== DGDG 18:0_18:3 ==

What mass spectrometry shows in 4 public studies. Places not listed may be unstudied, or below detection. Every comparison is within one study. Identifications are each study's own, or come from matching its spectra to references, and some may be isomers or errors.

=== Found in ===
- shoot (Arabidopsis thaliana): 1 study
- shoot (Lavandula angustifolia): 1 study
- berry (Vitis vinifera): 1 study
- leaf (Zea mays): 1 study

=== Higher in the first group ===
- shoots of 14-day-old Arabidopsis thaliana seedlings grown in vitro | tunicamycin (100 ng/ml) vs DMSO, ire1a ire1b double mutant | 1.7-fold (n=6)